PC 42:4

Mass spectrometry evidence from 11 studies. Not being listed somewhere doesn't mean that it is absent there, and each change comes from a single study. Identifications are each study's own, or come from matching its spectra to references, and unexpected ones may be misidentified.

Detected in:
- foreskin fibroblasts (Homo sapiens) [1 study]
- neuroblastoma PDX-derived organoid cells (Homo sapiens) [1 study]
- blood serum (Homo sapiens) [1 study]
- esophageal squamous cell carcinoma cells (Homo sapiens) [1 study]
- blood plasma (Homo sapiens) [1 study]
- blood plasma (Macaca fascicularis with Plasmodium knowlesi) [1 study]
- bone marrow plasma (Macaca fascicularis with Plasmodium knowlesi) [1 study]
- blood plasma (Macaca mulatta with Plasmodium knowlesi) [1 study]
- liver (Mus musculus) [1 study]
- alveolar macrophages (Mus musculus) [1 study]
- ovary (Mytilus edulis) [1 study]
- testis (Mytilus edulis) [1 study]
- blood plasma (Rattus norvegicus) [1 study]

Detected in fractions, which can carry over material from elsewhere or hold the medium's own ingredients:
- bone marrow, blood plasma (Macaca mulatta with Plasmodium knowlesi) [1 study]

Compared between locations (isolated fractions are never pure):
- Mytilus edulis | ovary vs testis | 2-fold higher (n=43)